Metabolites in untreated methicillin-resistant Staphylococcus aureus Mu50 (ATCC 700699) cells in Mueller-Hinton broth

Staphylococcus aureus ATCC 700699 (Mu50) is a methicillin-resistant clinical strain that also has reduced susceptibility to vancomycin. Log-phase cultures in Mueller-Hinton broth were left untreated and sampled one hour later as controls for an antibiotic study. Cells were adjusted to a common optical density, washed in saline and extracted with cold chloroform–methanol–water. Polar metabolites and lipids were measured by hydrophilic interaction chromatography with high-resolution mass spectrometry.

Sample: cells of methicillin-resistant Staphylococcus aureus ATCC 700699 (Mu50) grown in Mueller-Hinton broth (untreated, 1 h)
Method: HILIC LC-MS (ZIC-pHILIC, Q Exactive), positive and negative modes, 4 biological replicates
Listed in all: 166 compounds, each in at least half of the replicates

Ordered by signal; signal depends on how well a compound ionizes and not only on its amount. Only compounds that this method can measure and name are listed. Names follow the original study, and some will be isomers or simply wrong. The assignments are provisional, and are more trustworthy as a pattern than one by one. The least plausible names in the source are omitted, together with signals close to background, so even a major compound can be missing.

| rank | compound |
| --- | --- |
| 1 | Carnitine |
| 2 | Palmitic acid |
| 3 | Myristic acid |
| 4 | Proline |
| 5 | PG 32:0 |
| 6 | Stearic acid |
| 7 | Glutamic acid |
| 8 | Glutamine |
| 9 | PG 34:0 |
| 10 | Adenine |
| 11 | PG 33:0 |
| 12 | PG 30:0 |
| 13 | Aspartic acid |
| 14 | Adenosine |
| 15 | Methionine |
| 16 | O-Acetylserine |
| 17 | PG 31:0 |
| 18 | Phenylalanine |
| 19 | UDP-N-acetylmuramic acid |
| 20 | Leucine |
| 21 | Heptadecanoic acid |
| 22 | D-Alanyl-D-alanine |
| 23 | Valine |
| 24 | Malic acid |
| 25 | Choline |
| 26 | Betaine |
| 27 | CDP-ribitol |
| 28 | Arachidic acid |
| 29 | Uracil |
| 30 | Citrulline |
| 31 | UDP-MurNAc-L-Ala-D-Glu-L-Lys-D-Ala-D-Ala |
| 32 | Lauric acid |
| 33 | Ile-Pro |
| 34 | Guanine |
| 35 | Phosphate |
| 36 | Arginine |
| 37 | Val-Pro |
| 38 | AMP |
| 39 | Deoxyadenosine |
| 40 | Lysine |
| 41 | Succinic acid |
| 42 | Ribitol 5-phosphate |
| 43 | NAD+ |
| 44 | Ile-Ala |
| 45 | Leu-Pro |
| 46 | Ile-Val |
| 47 | Ornithine |
| 48 | Histidine |
| 49 | Lactic acid |
| 50 | Ile-Ser |
| 51 | Glycerol 3-phosphate |
| 52 | Thymine |
| 53 | Asparagine |
| 54 | Citric acid |
| 55 | Tyrosine |
| 56 | Adenosine 3',5'-bisphosphate |
| 57 | 5'-Methylthioadenosine |
| 58 | Cystathionine |
| 59 | Ile-Tyr |
| 60 | UMP |
| 61 | Ala-Pro |
| 62 | Ile-Thr |
| 63 | Threonine |
| 64 | CDP-glycerol |
| 65 | GMP |
| 66 | Guanosine |
| 67 | Hypoxanthine |
| 68 | Ribitol |
| 69 | Acetyl-CoA |
| 70 | UDP-N-acetylmuramoyl-L-alanine |
| 71 | FAD |
| 72 | Asp-Pro |
| 73 | Leu-Ala |
| 74 | 2-Oxoglutaric acid |
| 75 | Val-Tyr |
| 76 | Tryptophan |
| 77 | 3-Phosphoglyceric acid |
| 78 | 2-Deoxy-D-ribose 1-phosphate |
| 79 | Coenzyme A |
| 80 | Pro-His |
| 81 | Sedoheptulose 7-phosphate |
| 82 | Val-Arg |
| 83 | Cytidine |
| 84 | Glycerophosphoglycerol |
| 85 | Leu-Asp |
| 86 | Phe-Arg |
| 87 | Leu-Arg |
| 88 | NADP+ |
| 89 | GDP |
| 90 | dTMP |
| 91 | Uridine |
| 92 | 5'-Phosphoribosyl-N-formylglycinamide |
| 93 | CMP |
| 94 | Phenylpyruvic acid |
| 95 | Pseudouridine |
| 96 | Tyr-Arg |
| 97 | Glucosamine 6-phosphate |
| 98 | Lys-Pro |
| 99 | Trp-Ala |
| 100 | Phe-Tyr |
| 101 | Arg-Phe |
| 102 | Asp-Phe |
| 103 | ATP |
| 104 | Ribose 5-phosphate |
| 105 | dAMP |
| 106 | Met-Ala |
| 107 | Serine |
| 108 | Val-Val |
| 109 | 2-Acetolactic acid |
| 110 | dTDP |
| 111 | Thiamine pyrophosphate |
| 112 | Pro-Arg |
| 113 | 1-Pyrroline-5-carboxylic acid |
| 114 | Phe-Asp |
| 115 | Glucose |
| 116 | Met-Ser |
| 117 | Thr-Pro |
| 118 | Ile-Lys |
| 119 | Trp-Gly |
| 120 | Phe-Ser |
| 121 | Phe-Thr |
| 122 | Phosphoenolpyruvic acid |
| 123 | Thr-Arg |
| 124 | Lys-His |
| 125 | Leu-Lys |
| 126 | FMN |
| 127 | S-Adenosylmethionine |
| 128 | 3-Methyl-2-oxovaleric acid |
| 129 | Pyruvic acid |
| 130 | Val-His |
| 131 | 6,7-Dimethyl-8-ribityllumazine |
| 132 | Biotin |
| 133 | Thr-Tyr |
| 134 | Fructose 6-phosphate |
| 135 | UDP-N-acetylmuramoyl-alanyl-gamma-glutamyl-lysine |
| 136 | Xanthosine |
| 137 | UDP-N-Acetylmuramoyl-alanyl-glutamate |
| 138 | Leu-Leu |
| 139 | Val-Lys |
| 140 | Met-His |
| 141 | Pantetheine 4'-phosphate |
| 142 | Asn-Pro |
| 143 | Tyr-Tyr |
| 144 | Nicotinic acid |
| 145 | Lys-Ser |
| 146 | Asp-Arg |
| 147 | CDP |
| 148 | dADP |
| 149 | Pantothenic acid |
| 150 | Maltose |
| 151 | Lys-Tyr |
| 152 | Argininosuccinic acid |
| 153 | S-Ribosylhomocysteine |
| 154 | Phosphoserine |
| 155 | Riboflavin |
| 156 | N-Acetylmuramic acid |
| 157 | Cystine |
| 158 | Dephospho-CoA |
| 159 | UTP |
| 160 | Lys-Val |
| 161 | Met-Gly |
| 162 | Mevalonic acid 5-phosphate |
| 163 | UDP-glucose |
| 164 | Thiamine |
| 165 | Asp-Ser |
| 166 | Glucose 6-phosphate |

Carnitine, proline, glutamate and glutamine rank near the top; S. aureus takes up or makes these compounds as compatible solutes against osmotic stress. Saturated fatty acids and phosphatidylglycerols, including odd-chain species such as PG 33:0 and PG 31:0, reflect the staphylococcal membrane, and cell-wall precursors (UDP-N-acetylmuramic acid, D-alanyl-D-alanine, CDP-ribitol for wall teichoic acid) are also detected. Lipid and many other names rest on accurate mass, so isomers are not distinguished.